# TG 16:0_16:1_18:1

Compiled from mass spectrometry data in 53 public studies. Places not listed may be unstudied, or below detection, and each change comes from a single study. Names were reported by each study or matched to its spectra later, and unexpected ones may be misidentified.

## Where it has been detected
liver (Mus musculus) | 7 studies
heart (Mus musculus) | 4 studies
blood plasma (Homo sapiens) | 3 studies
blood serum (Homo sapiens) | 3 studies
blood plasma (Mus musculus) | 2 studies
skin (Mus musculus) | 2 studies
embryo (Anopheles gambiae) | 1 study
coelomic fluid (Azumapecten farreri) | 1 study
BmN cells (Bombyx mori) | 1 study
whole adult (Drosophila melanogaster) | 1 study
cultured cells (Emiliania huxleyi) | 1 study
cultured cells (Emiliania huxleyi with Emiliania huxleyi virus) | 1 study
blood serum (Gallus gallus) | 1 study
HCT116 cells (Homo sapiens) | 1 study
iPSC-derived brain organoids (Homo sapiens) | 1 study
LIM1215 cells (Homo sapiens) | 1 study
HEC-1-B cells (Homo sapiens) | 1 study
gingiva (Homo sapiens) | 1 study
meningioma (Homo sapiens) | 1 study
HepG2 cells (Homo sapiens) | 1 study
OVCAR-8 cells (Homo sapiens) | 1 study
786-O cells (Homo sapiens) | 1 study
corpus callosum (Homo sapiens) | 1 study
PANC-1 cells (Homo sapiens) | 1 study
SW1990 cells (Homo sapiens) | 1 study
skin wound (Mus musculus) | 1 study
spleen B cells (Mus musculus) | 1 study
hepatocytes (Mus musculus) | 1 study
milk (Mus musculus) | 1 study
renal proximal tubule cells (Mus musculus) | 1 study
brain (Mus musculus) | 1 study
kidney (Mus musculus) | 1 study
cerebral cortex (Mus musculus) | 1 study
retina (Mus musculus) | 1 study
cultured cells (Mycobacterium smegmatis) | 1 study
cultured cells (Mycolicibacterium smegmatis) | 1 study
skeletal muscle satellite cells (Ovis aries) | 1 study
backfat (Sus scrofa) | 1 study
liver (Sus scrofa) | 1 study
larva (Tenebrio molitor) | 1 study

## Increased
HSV-1 infection (18 h) vs mock, in GM-CSF bone marrow-derived dendritic cells from C57BL/6J mice: 2.1x (n=5)
high-MUFA diet vs low-fat diet, both under cold exposure with calorie restriction, in interscapular brown adipose tissue of mice: 2.3x (n=5)
palmitate (0.25 mM, 24 h) vs untreated, in human HepG2 hepatoma cells: 3.8x (n=3)
oxygen-induced retinopathy vs normal development, postnatal day 15, in retinas of C57BL/6J mouse pups: 1.6x (n=6)

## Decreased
maternal AgTL2 knockdown vs dsGFP control, embryos at 22-24 h after laying, in embryos laid by blood-fed Anopheles gambiae females: 2.6x (n=3)
maternal AgTL2 knockdown vs dsGFP control, embryos at 36-38 h after laying, in embryos laid by blood-fed Anopheles gambiae females: 5.6x (n=3)
36-38 h vs 4-6 h after laying, dsGFP control embryos, in embryos laid by blood-fed Anopheles gambiae females: 1.9x (n=3)
ECI2 overexpression vs negative control vector, in human HCT116 colorectal cancer cells: 1.7x (n=3)
ACSL1 shRNA knockdown vs control shRNA, in adipocytes differentiated in culture from Ovis aries preadipocytes: 1.7x (n=6)
JTC801 (3.5 µM, 12 h) vs untreated, in human SW1990 pancreatic cancer cells: 2x (n=6)